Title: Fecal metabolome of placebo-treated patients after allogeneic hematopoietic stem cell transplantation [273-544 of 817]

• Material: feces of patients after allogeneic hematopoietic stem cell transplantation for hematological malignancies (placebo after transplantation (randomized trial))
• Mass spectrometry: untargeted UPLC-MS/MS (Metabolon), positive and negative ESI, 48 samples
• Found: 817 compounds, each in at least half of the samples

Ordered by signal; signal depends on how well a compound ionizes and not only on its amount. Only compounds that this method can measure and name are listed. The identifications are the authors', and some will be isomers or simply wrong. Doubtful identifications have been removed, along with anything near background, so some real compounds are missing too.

• N-Acetylhistidine
• 3-Amino-2-piperidone
• Cysteine
• Dopamine | found in 45 of 48
• Xanthurenic acid | found in 42 of 48
• LPC 18:0 | found in 46 of 48
• Sulfate (tentative)
• SM 34:1;O2 | found in 47 of 48
• Spermidine
• CAR 14:0 | found in 44 of 48
• Trimethylamine N-oxide
• FAHFA 18:2/18:0 (tentative) | found in 43 of 48
• Phenyllactic acid
• myo-Inositol
• PC 16:0_16:0 | found in 39 of 48
• Cystine | found in 47 of 48
• N-Acetyl-1-methylhistidine (tentative) | found in 45 of 48
• Gln-Leu
• Cer 32:1;O2 (tentative)
• Pro-Gly
• 4-Hydroxyphenyllactic acid | found in 47 of 48
• Xylose | found in 42 of 48
• Pregnenetriol disulfate (tentative) | found in 47 of 48
• Biliverdin
• FAHFA 18:1/18:0;O | found in 42 of 48
• CAR 18:0
• LacCer 18:1;O2/22:0 (tentative) | found in 44 of 48
• N-Acetylasparagine | found in 47 of 48
• 2-O-Methylascorbic acid | found in 34 of 48
• SM 18:0;O2/16:0 (tentative)
• Glycochenodeoxycholic acid 3-sulfate | found in 43 of 48
• N6-Methyllysine
• Isovaleric acid | found in 45 of 48
• N-Methylalanine | found in 43 of 48
• Adipic acid | found in 47 of 48
• Inosine
• FA 19:1
• Phytosphingosine
• 1-Pyrroline-5-carboxylic acid | found in 46 of 48
• gamma-Glu-Val | found in 31 of 48
• Phenylacetylglutamine | found in 44 of 48
• Acetylglycine
• gamma-Glu-Gly | found in 35 of 48
• Acetylcholine | found in 43 of 48
• CAR 12:1 | found in 32 of 48
• 3-(3-Hydroxyphenyl)propanoic acid | found in 34 of 48
• Mannitol or Sorbitol | found in 47 of 48
• Methylguanidine
• cis-3,4-Methyleneheptanoylcarnitine | found in 27 of 48
• Propionylglutamine | found in 46 of 48
• 2-Hydroxynervonic acid (tentative)
• Deoxyinosine | found in 45 of 48
• 3,4-Dihydroxybutyric acid
• CAR 8:0 | found in 26 of 48
• 2-Hydroxybehenic acid
• Ribose | found in 45 of 48
• CAR 14:1 (tentative) | found in 33 of 48
• MG 18:2 | found in 47 of 48
• epsilon-(gamma-Glutamyl)lysine | found in 45 of 48
• CAR 16:1 (tentative) | found in 41 of 48
• O-Sulfotyrosine | found in 45 of 48
• N-Acetylmethionine
• Caprylic acid | found in 47 of 48
• CAR 12:0 | found in 36 of 48
• 2-Pyrrolidinone
• 1-Methylxanthine | found in 45 of 48
• Diaminopimelic acid | found in 45 of 48
• CAR 18:1 | found in 43 of 48
• Citraconic acid or Glutaconic acid
• 2-Hydroxystearic acid | found in 47 of 48
• Lanosterol | found in 47 of 48
• CAR 11:1 | found in 32 of 48
• 2-Hydroxyglutaric acid
• CAR 5:0 | found in 35 of 48
• PC 16:0_18:1
• Pyrraline | found in 45 of 48
• Thymidine
• FA 16:2
• Cer 18:0;O2/18:0 (tentative)
• N6-Formyllysine | found in 44 of 48
• Synephrine | found in 32 of 48
• Anserine | found in 46 of 48
• Nicotinamide
• 2,3-Dihydroxybutyric acid
• N-Monomethylarginine | found in 36 of 48
• DG 18:2_18:2 (tentative) | found in 38 of 48
• Cer 18:1;O2/16:0;OH | found in 45 of 48
• Nicotianamine | found in 40 of 48
• 2,3-Dihydroxy-2-methylbutanoic acid | found in 36 of 48
• Cytidine | found in 42 of 48
• 2-Hydroxyeicosanoic acid (tentative)
• alpha-Amino-epsilon-caprolactam
• 3-Hydroxyadipic acid (tentative)
• Cer 18:2;O2/16:0 (tentative)
• 5-Acetylamino-6-amino-3-methyluracil | found in 37 of 48
• Galactonic acid | found in 39 of 48
• Taurodeoxycholic acid | found in 24 of 48
• Ethylmalonic acid
• Ketoleucine | found in 47 of 48
• CAR 10:0 | found in 27 of 48
• 2-Hydroxyadipic acid | found in 46 of 48
• 5alpha-Androstane-3alpha,17beta-diol disulfate | found in 43 of 48
• Phosphocholine | found in 45 of 48
• Dehydroepiandrosterone sulfate | found in 45 of 48
• 2-Isopropylmalic acid | found in 46 of 48
• 1,7-Dimethyluric acid | found in 43 of 48
• Sulfolithocholylglycine (tentative) | found in 46 of 48
• Gulonic acid (tentative) | found in 39 of 48
• Oxalic acid
• gamma-Tocotrienol | found in 45 of 48
• Indole-3-carboxaldehyde
• N-Acetylphenylalanine | found in 47 of 48
• beta-Cryptoxanthin | found in 42 of 48
• Uric acid | found in 47 of 48
• Desaminotyrosine | found in 40 of 48
• 12-Ketochenodeoxycholic acid | found in 39 of 48
• Val-Leu | found in 47 of 48
• Deoxyguanosine | found in 44 of 48
• gamma-Glu-Lys | found in 44 of 48
• CAR 20:0 (tentative) | found in 46 of 48
• Theanine | found in 44 of 48
• Glycerophosphoethanolamine | found in 42 of 48
• Kynurenic acid | found in 46 of 48
• N1,N12-Diacetylspermine | found in 35 of 48
• Piperidine | found in 43 of 48
• Sarcosine | found in 31 of 48
• Pseudouridine
• LacCer 18:1;O2/24:1 (tentative) | found in 40 of 48
• Galactosylhydroxylysine | found in 36 of 48
• Deoxyuridine | found in 46 of 48
• Glycerol | found in 43 of 48
• Taurochenodeoxycholic acid 3-sulfate | found in 34 of 48
• N2,N5-Diacetylornithine
• N6-Methyladenosine | found in 44 of 48
• 4-Hydroxyphenylacetic acid
• Hydroxytrimethyllysine (tentative) | found in 46 of 48
• 3-Methyl-2-oxobutanoic acid
• DOPA | found in 41 of 48
• Homoserine | found in 39 of 48
• gamma-Glu-Ala | found in 43 of 48
• 3beta-Hydroxy-5-cholenoic acid | found in 45 of 48
• Indolelactic acid | found in 47 of 48
• 3-Methyl-2-oxovaleric acid | found in 46 of 48
• Phytanic acid | found in 45 of 48
• N-Acetylglucosaminylasparagine
• 3-Methylglutaric acid or 2-Methylglutaric acid | found in 46 of 48
• N-Acetylleucine
• S-Methylcysteine | found in 47 of 48
• Glycerophosphoglycerol | found in 47 of 48
• Picolinic acid | found in 47 of 48
• 6-Oxopiperidine-2-carboxylic acid
• Pregnenediol sulfate (tentative) | found in 45 of 48
• 4-Methyl-5-thiazoleethanol
• 2-Acetamidobutanoic acid | found in 43 of 48
• Caffeic acid | found in 40 of 48
• gamma-Glu-Ile (tentative) | found in 44 of 48
• Maltose | found in 46 of 48
• Riboflavin | found in 42 of 48
• Androstenediol disulfate | found in 47 of 48
• Linolenoyl ethanolamide | found in 39 of 48
• Erythrose | found in 41 of 48
• Caffeine | found in 26 of 48
• Phenylacetic acid | found in 39 of 48
• N-Acetylvaline
• Ursodeoxycholic acid glucuronide | found in 31 of 48
• Benzoic acid
• 2-Oxoarginine (tentative) | found in 43 of 48
• Deoxycytidine | found in 38 of 48
• N-Formylmethionine
• Acisoga
• N-Propionylmethionine | found in 43 of 48
• Guanosine | found in 44 of 48
• 3-Dehydrochenodeoxycholic acid | found in 32 of 48
• Propionylglycine | found in 41 of 48
• Hercynine (tentative) | found in 39 of 48
• Valeric acid | found in 39 of 48
• LPS 18:0 (tentative)
• 2,3-Dihydroxyisovaleric acid
• Hydantoin-5-propionic acid | found in 46 of 48
• Bilirubin (tentative) | found in 43 of 48
• Cer 42:3;O2 (tentative) | found in 41 of 48
• Cytosine | found in 38 of 48
• LPI 18:0 | found in 47 of 48
• CAR 8:0;DC | found in 35 of 48
• Mannose | found in 46 of 48
• CAR 20:1 (tentative) | found in 47 of 48
• Ferulic acid | found in 47 of 48
• 3-Hydroxyisovaleric acid | found in 29 of 48
• Dihydrouridine | found in 45 of 48
• N-Acetylhomocitrulline | found in 43 of 48
• 9,10-DiHOME | found in 46 of 48
• Leu-Ala | found in 34 of 48
• FA 12:1 | found in 44 of 48
• Adenosine | found in 38 of 48
• SPB 20:1;O2 (tentative) | found in 47 of 48
• SPB 16:1;O2 (tentative)
• gamma-Glu-Met | found in 43 of 48
• Arabitol or Xylitol | found in 46 of 48
• Dihydrothymine | found in 39 of 48
• Mead acid | found in 25 of 48
• CAR 18:2 (tentative) | found in 35 of 48
• MG 14:0 | found in 44 of 48
• N-Acetylisoleucine | found in 46 of 48
• Lithocholic acid sulfate | found in 42 of 48
• Kynurenine
• S-Carboxymethylcysteine | found in 36 of 48
• 2-Methylcitric acid or Homocitric acid
• Ascorbic acid 2-sulfate | found in 39 of 48
• 21-Hydroxypregnanolone disulfate | found in 37 of 48
• Maleic acid
• 12,13-DiHOME | found in 46 of 48
• 3-Hydroxymyristic acid | found in 45 of 48
• 7-Methyluric acid | found in 34 of 48
• Dexpanthenol | found in 41 of 48
• 2-Hydroxymyristic acid | found in 39 of 48
• 2-Aminophenol | found in 45 of 48
• N-Butyrylphenylalanine | found in 43 of 48
• alpha-Tocotrienol | found in 38 of 48
• LPE P-18:0 (tentative) | found in 39 of 48
• Ribulose or Xylulose | found in 43 of 48
• 5alpha-Pregnane-diol disulfate | found in 40 of 48
• PC 16:0_18:2
• Suberic acid
• N-Acetylmuramic acid | found in 41 of 48
• CAR 10:0;OH | found in 25 of 48
• FA 22:2
• LPC 18:1 | found in 39 of 48
• Aconitic acid | found in 41 of 48
• Carnosine | found in 32 of 48
• Pyruvic acid | found in 45 of 48
• Tyramine O-sulfate | found in 39 of 48
• p-Cresol sulfate | found in 40 of 48
• Stigmasterol | found in 41 of 48
• Taurodeoxycholic acid 3-sulfate | found in 24 of 48
• CAR 16:0;OH | found in 40 of 48
• N-Butyrylleucine | found in 43 of 48
• Glycodeoxycholic acid | found in 29 of 48
• 3-Methylglutarylcarnitine | found in 33 of 48
• gamma-Glu-His | found in 37 of 48
• Caproic acid | found in 36 of 48
• Taurolithocholic acid 3-sulfate | found in 30 of 48
• LPI 16:0 (tentative) | found in 45 of 48
• 4-Hydroxybenzoic acid | found in 41 of 48
• 3-Methylglutaconic acid
• SM 18:1;O2/18:0 | found in 41 of 48
• CAR 5:0;DC | found in 35 of 48
• 3-Hydroxybutyric acid | found in 47 of 48
• Oxindole | found in 42 of 48
• Theobromine | found in 42 of 48
• CAR 17:0 (tentative) | found in 47 of 48
• Histamine | found in 32 of 48
• Ala-Leu | found in 37 of 48
• CAR 22:1 (tentative) | found in 36 of 48
• Androsterone sulfate | found in 42 of 48
• 5alpha-Androstane-3alpha,17alpha-diol disulfate | found in 40 of 48
• 2-Hydroxydecanedioic acid | found in 46 of 48
• 4-Amino-5-hydroxymethyl-2-methylpyrimidine | found in 35 of 48
• CAR 22:6 (tentative) | found in 35 of 48
• CAR 6:0 | found in 26 of 48
• N2-Acetyllysine | found in 44 of 48
• HexCer 18:1;O2/18:0 | found in 40 of 48
• Hyocholic acid | found in 40 of 48
• S-Sulfocysteine
• Tetrahydrocortisol sulfate | found in 43 of 48
• Thioproline | found in 46 of 48
• MG 15:0 | found in 40 of 48
• Theophylline | found in 43 of 48
• Cyclosporin A | found in 30 of 48
• N-Palmitoylglycine
• Pheophorbide A | found in 38 of 48
• 3-Oxocholic acid | found in 30 of 48
• 3,7-Dimethyluric acid | found in 43 of 48